## Fecal short-chain fatty acids in beta-lactoglobulin-sensitized BALB/c mice given a 2'-fucosyllactose, lacto-N-neotetraose and Bifidobacterium breve M-16V synbiotic

Female BALB/c mice were made allergic to cow's milk by weekly oral gavage of beta-lactoglobulin with cholera toxin as an adjuvant, then challenged orally with beta-lactoglobulin on day 28. One sensitized group also received a daily synbiotic throughout: the human milk oligosaccharides 2'-fucosyllactose and lacto-N-neotetraose together with the probiotic Bifidobacterium breve M-16V. This group is compared with sensitized mice that received no intervention. Fecal short- and medium-chain fatty acids, which come largely from bacterial fermentation in the gut, were quantified by targeted GC-MS against reference standards.

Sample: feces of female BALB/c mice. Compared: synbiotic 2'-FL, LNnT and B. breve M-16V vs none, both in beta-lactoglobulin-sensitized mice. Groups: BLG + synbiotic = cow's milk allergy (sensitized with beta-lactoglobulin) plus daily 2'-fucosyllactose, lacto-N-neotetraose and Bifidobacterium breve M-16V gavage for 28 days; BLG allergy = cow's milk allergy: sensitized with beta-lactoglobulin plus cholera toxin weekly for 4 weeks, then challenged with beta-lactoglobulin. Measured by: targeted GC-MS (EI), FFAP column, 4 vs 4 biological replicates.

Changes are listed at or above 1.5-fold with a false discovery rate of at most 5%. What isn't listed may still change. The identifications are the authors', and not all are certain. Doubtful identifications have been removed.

Of 9 compounds compared, 4 were higher and none lower in “BLG + synbiotic” than in “BLG allergy”.

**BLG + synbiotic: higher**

| molecule | factor | consistent replicates |
| --- | --- | --- |
| Butyric acid | 9x | 4/4 |
| Valeric acid | 3x | 4/4 |
| Isobutyric acid | 2x | 4/4 |
| Isovaleric acid | 1.9x | 4/4 |

Butyric acid shows by far the largest rise, with valeric acid and the branched-chain isobutyric and isovaleric acids also higher. The branched-chain acids come mainly from bacterial fermentation of valine and leucine, so the shift is not limited to carbohydrate fermentation. Unsensitized control mice had even higher levels of these acids than the synbiotic group, and fecal collection time relative to the day-28 challenge was not reported.